Picolinoylglycine

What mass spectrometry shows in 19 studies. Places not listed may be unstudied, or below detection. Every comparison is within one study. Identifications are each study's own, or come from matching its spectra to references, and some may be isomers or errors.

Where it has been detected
  blood plasma (Homo sapiens); 8 studies
  blood serum (Homo sapiens); 5 studies
  urine (Homo sapiens); 3 studies
  blood serum (Mus musculus); 2 studies
  prostate (Mus musculus); 1 study
  fetal serum (Mus musculus); 1 study
  blood serum (Rattus norvegicus); 1 study
  blood serum (Sus scrofa); 1 study